# Metabolites of human umbilical vein endothelial cells under low shear stress

Human umbilical vein endothelial cells (HUVEC) from a single commercial donor were serum-starved and then exposed to low laminar shear stress (5 dyn/cm2) for 24 h in a cone-and-plate device. Low shear stress is considered atheroprone, favouring inflammatory and permeability programmes in endothelium. Cell extracts were derivatized with trimethylsilyl groups and profiled by untargeted gas chromatography–mass spectrometry.

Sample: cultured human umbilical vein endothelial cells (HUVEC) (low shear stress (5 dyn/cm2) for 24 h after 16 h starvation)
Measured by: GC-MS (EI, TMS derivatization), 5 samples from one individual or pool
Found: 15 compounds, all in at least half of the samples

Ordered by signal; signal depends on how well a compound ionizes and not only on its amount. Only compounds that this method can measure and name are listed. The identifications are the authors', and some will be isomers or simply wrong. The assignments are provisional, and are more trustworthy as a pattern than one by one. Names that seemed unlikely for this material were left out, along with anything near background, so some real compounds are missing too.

Aspartic acid; Glutamic acid; Glycerol 1-phosphate; Proline; myo-Inositol; Malic acid; Citric acid; Cholesterol; Glycine; Pantothenic acid; Valine; Hypotaurine; Phenylalanine; Fumaric acid; Nicotinamide.

The list is led by the amino acids aspartate and glutamate and also contains TCA-cycle intermediates (malate, citrate, fumarate), glycerol 1-phosphate, myo-inositol and cholesterol, a typical polar and sterol profile for cultured cells. GC-MS signal depends on how well each compound derivatizes and ionizes, so the order between different compounds is only a rough guide to their relative amounts. The five replicates are repeat cultures of cells from a single donor, so they do not capture variation between individuals.